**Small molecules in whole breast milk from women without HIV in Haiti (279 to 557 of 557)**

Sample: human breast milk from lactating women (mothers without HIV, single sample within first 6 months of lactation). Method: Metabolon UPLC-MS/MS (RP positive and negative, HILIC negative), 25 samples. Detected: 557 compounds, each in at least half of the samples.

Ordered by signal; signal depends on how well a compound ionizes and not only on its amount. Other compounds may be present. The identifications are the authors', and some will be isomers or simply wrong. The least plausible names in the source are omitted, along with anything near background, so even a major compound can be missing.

Kynurenine; DG 14:0_16:0: found in 23 of 25; Lacto-N-fucopentaose V: found in 15 of 25; Cer 32:1;O2 (tentative); 4-Hydroxyphenyllactic acid; SM 18:2;O2/16:0 or SM 18:1;O2/16:1 (tentative); PE 16:0_16:0 (tentative); 1-Methylguanosine; Dehydroascorbic acid; PE P-18:0/22:6 (tentative); CAR 5:0; delta-Tocopherol; Urocanic acid; LPS 18:0 (tentative); N-Acetylneuraminic acid; N-Acetylserine; LacCer 18:1;O2/24:1 (tentative); Hercynine (tentative): found in 16 of 25; MG 17:0: found in 23 of 25; Cer 18:2;O2/22:0 (tentative): found in 21 of 25; Stachydrine; N-Acetylisoputreanine; Acisoga: found in 24 of 25; Bilirubin; Spermine: found in 15 of 25; 4-Hydroxyglutamic acid.
NMN: found in 24 of 25; Adenosine; 12,13-DiHOME; Fucose: found in 24 of 25; PC O-16:0/16:0 (tentative); SM 37:1;O2 (tentative); PE 18:1_20:3 (tentative); Nonadecanoic acid; PS 18:0_22:4 (tentative): found in 24 of 25; Lacto-N-neotetraose: found in 14 of 25; 3-Amino-2-piperidone; MG 17:1 (tentative): found in 23 of 25; Sedoheptulose; LacCer 18:1;O2/22:0 (tentative): found in 24 of 25; Cer 40:2;O2 (tentative): found in 20 of 25; Hypaphorine: found in 22 of 25; PC P-16:0/16:0 (tentative); Sulfate (tentative); 2-Hydroxylauric acid; Phosphocreatine: found in 24 of 25; Fumaric acid; PC 18:0_22:6; PE O-18:0/18:1 (tentative); N-Acetylthreonine; LacCer 18:1;O2/20:0 (tentative); SM 35:1;O2.
4-Pyridoxic acid; PE P-18:1/22:6 (tentative); LPE 18:0 (tentative); PC 38:2 (tentative); PC 17:0_18:2 (tentative); MG 20:2: found in 23 of 25; PC O-18:1/18:2 (tentative); LPE 22:6 (tentative): found in 20 of 25; Glycerophosphoinositol (tentative); 3-Aminoisobutyric acid; PE P-18:0/22:5 (tentative); PE 16:0_16:1 (tentative); FA 22:3: found in 13 of 25; PC 16:0_22:6; Indoxyl sulfate; alpha-Tocotrienol: found in 21 of 25; N,N,N-Trimethyl-alanylproline betaine: found in 23 of 25; 9,10-DiHOME; N1-Methyl-2-pyridone-5-carboxamide; Pi-Methylimidazoleacetic acid; MG 20:2 (tentative): found in 24 of 25; 3-Hydroxy-2-oxindole; 2-Hydroxybutyric acid or 2-Hydroxyisobutyric acid; 3-Hydroxypyridine sulfate; LacCer 18:1;O2/16:0; S-Adenosylmethionine.
beta-Citrylglutamic acid; Sphingosine; Pseudouridine; PS 18:0_22:5 (tentative); Homoarginine: found in 24 of 25; Imidazolelactic acid; 4-Methylcatechol sulfate: found in 23 of 25; Mannose; LacCer 18:1;O2/18:0 (tentative): found in 22 of 25; N-Methylproline: found in 23 of 25; LPI 18:0; PC 18:2_20:4 (tentative): found in 24 of 25; LPC 18:1: found in 24 of 25; PC 15:0_16:0 (tentative); CAR 8:0; SM 33:1;O2 (tentative); Capryloylglycine; PE 16:0_22:6 (tentative); PS 16:0_18:1; 1-Methylhistidine: found in 24 of 25; PE 18:1_22:6 (tentative): found in 24 of 25; Lacto-N-fucopentaose III: found in 20 of 25; PC O-18:0/18:2 (tentative): found in 24 of 25; SM 18:1;O2/16:0;O (tentative): found in 24 of 25; CMP-N-acetylneuraminic acid: found in 23 of 25; Dihydroxyacetone phosphate: found in 24 of 25.
N-Acetylalanine; PC P-16:0/18:1 (tentative); Guanidoacetic acid; PI 18:0_18:2; FA 24:6: found in 18 of 25; Nicotinamide riboside; 3-Methylcytidine: found in 24 of 25; PC 18:0_22:5 (tentative): found in 23 of 25; PC P-16:0/20:4 (tentative): found in 21 of 25; Cer 18:0;O2/16:0: found in 21 of 25; Lactosialyltetraose b; N1-Acetylspermidine: found in 24 of 25; LPE 18:1 (tentative): found in 24 of 25; PE 18:2_20:4 (tentative): found in 23 of 25; Phosphoserine: found in 24 of 25; AMP: found in 24 of 25; PC O-16:0/20:4 (tentative): found in 24 of 25; 5'-Methylthioadenosine; Methionine; Tartronic acid: found in 24 of 25; Ethylmalonic acid; Hypotaurine: found in 24 of 25; Homocitrulline; 3-Hydroxyhexanoic acid; FAHFA 18:1/18:0;O: found in 15 of 25; Pyridoxamine: found in 24 of 25.
Salicyluric acid; PS 18:0_20:4: found in 16 of 25; Biliverdin; 3-Hydroxybutyric acid; 3-Methyl-2-oxobutanoic acid; N6-Carbamoylthreonyladenosine; Cer 18:2;O2/16:0 (tentative): found in 18 of 25; 4-Guanidinobutanoic acid; MG 22:6 (tentative): found in 20 of 25; Pyruvic acid; SM 18:2;O2/24:2 (tentative): found in 22 of 25; FA 12:2 (tentative): found in 23 of 25; Succinylcarnitine; 2-Hydroxydecanoic acid: found in 22 of 25; Heptanoic acid: found in 23 of 25; cis-3,4-Methyleneheptanoylcarnitine: found in 22 of 25; FA 11:1: found in 20 of 25; Retinol: found in 20 of 25; Acetylglycine; Cer 18:0;O2/18:0 (tentative): found in 17 of 25; LPE P-18:2 (tentative): found in 24 of 25; 2,3-Dihydroxybutyric acid; Glycerophosphoglycerol; LPC 20:4 (tentative); 2,4-Dihydroxybutanoic acid; Xanthine: found in 22 of 25.
N6-Methyllysine: found in 21 of 25; PC 18:0_22:4 (tentative): found in 21 of 25; Sphinganine; Methionine sulfone: found in 22 of 25; 3-Hydroxyisovalerylcarnitine: found in 15 of 25; Bilirubin (tentative): found in 22 of 25; Allantoin; CAR 4:0;OH: found in 20 of 25; Dihydrouridine: found in 23 of 25; AICAR: found in 17 of 25; 3-Hydroxyisovaleric acid; DG 14:0_16:0 (tentative): found in 17 of 25; PI 18:0_20:4; 1-Methylinosine; Phenylacetylglutamine: found in 22 of 25; Lacto-N-difucohexaose I: found in 16 of 25; PI 18:0_18:1 (tentative); Guanosine: found in 17 of 25; PC 17:0_18:1 (tentative): found in 19 of 25; 1-Methylnicotinamide: found in 20 of 25; 3-Hydroxyhippuric acid: found in 22 of 25; Benzoic acid; N-Acetylputrescine; N-Acetylaspartic acid; Cyclo(Pro-Val): found in 21 of 25; Methylmalonic acid.
1-Methyl-4-imidazoleacetic acid: found in 24 of 25; 2'-O-Methylcytidine: found in 24 of 25; Hydroxyasparagine (tentative); Thiamine: found in 19 of 25; Orotidine; Arabinose; N6,N6,N6-Trimethyllysine; N-Acetylhistidine: found in 24 of 25; S-Adenosylhomocysteine; 1-Methyl-5-imidazolelactic acid: found in 22 of 25; GMP: found in 19 of 25; Isoxanthopterin; N-Acetylglucosamine 1-phosphate: found in 21 of 25; N-Acetylglutamic acid: found in 22 of 25; LPI 16:0: found in 13 of 25; Inosine; N-Formylmethionine: found in 24 of 25; Cystathionine: found in 19 of 25; 5-Methyluridine: found in 21 of 25; Cinnamoylglycine: found in 20 of 25; LPC 14:0: found in 18 of 25; Ribose; SM 32:2;O2 (tentative): found in 15 of 25; Succinyladenosine: found in 24 of 25; UDP-N-acetylglucosamine or UDP-N-acetylgalactosamine: found in 13 of 25; PC 16:0_20:5 (tentative): found in 19 of 25.
Vanillactic acid: found in 20 of 25; CAR 16:0: found in 16 of 25; Dopamine 3-O-sulfate: found in 19 of 25; CAR 12:0: found in 20 of 25; Ketoleucine: found in 16 of 25; 4-Hydroxyphenylpyruvic acid: found in 16 of 25; Xanthurenic acid: found in 17 of 25; Dihydroorotic acid: found in 24 of 25; Cysteic acid; N2,N2-Dimethylguanosine; Cysteinylglycine disulfide: found in 21 of 25; PI 16:0_18:1 (tentative); Indole-3-acetic acid: found in 21 of 25; Hexanoylglycine; Erythritol; 3-Methoxytyrosine: found in 22 of 25; Dimethyl sulfone: found in 16 of 25; Methyl 4-hydroxybenzoate sulfate: found in 15 of 25; Azelaic acid: found in 24 of 25; Adenine; LPE 20:3 (tentative): found in 16 of 25; Quinolinic acid: found in 17 of 25; cis-3,4-Methyleneheptanoic acid: found in 19 of 25; PC 14:0_20:4 (tentative): found in 16 of 25; 4-Vinylphenol sulfate: found in 16 of 25; Guaiacol sulfate: found in 22 of 25.
N-Acetylmethionine: found in 23 of 25; Hydroxytrimethyllysine (tentative): found in 24 of 25; CAR 18:1: found in 16 of 25; 4-Hydroxyhippuric acid: found in 19 of 25; 3-Hydroxyisobutyric acid: found in 23 of 25; Ergothioneine: found in 14 of 25; CAR 10:0: found in 19 of 25; Lewis X trisaccharide: found in 18 of 25; N-Acetylglucosamine 6-phosphate: found in 23 of 25; 3-Methoxycatechol sulfate: found in 16 of 25; N6-Carboxymethyllysine: found in 22 of 25; SPB 16:1;O2 (tentative): found in 17 of 25; Methylsuccinic acid: found in 20 of 25; LPE 20:0 (tentative): found in 14 of 25; PC P-18:0/18:2 (tentative): found in 13 of 25; NAD+: found in 17 of 25; LPC 22:6 (tentative): found in 14 of 25; Glycerol 2-phosphate: found in 21 of 25; Cytosine: found in 22 of 25; Glucose 6-phosphate: found in 21 of 25; Galactosylglycerol; C-Glycosyltryptophan: found in 18 of 25; Cysteinesulfinic acid: found in 17 of 25; Uracil: found in 15 of 25; CAR 10:1: found in 18 of 25; Dehydroepiandrosterone sulfate: found in 18 of 25.
LPI 18:1: found in 14 of 25; Indolepropionylglycine: found in 13 of 25; Lactobionic acid: found in 20 of 25; gamma-Glu-Thr: found in 13 of 25; N-Acetylglutamine: found in 23 of 25; Lactosialyltetraose a: found in 16 of 25; 2-Furoylglycine: found in 20 of 25; Fructoselysine: found in 15 of 25; Gentisic acid: found in 18 of 25; 3'-AMP: found in 14 of 25; Cysteine: found in 14 of 25; Quinic acid: found in 15 of 25; N-Lactoyltyrosine: found in 13 of 25; Cyclo(His-Pro): found in 14 of 25; Allothreonine: found in 23 of 25; Glycerophosphoserine (tentative): found in 18 of 25; Mannose 6-phosphate: found in 17 of 25; Glutaric acid: found in 14 of 25; 2'-O-Methyluridine: found in 14 of 25.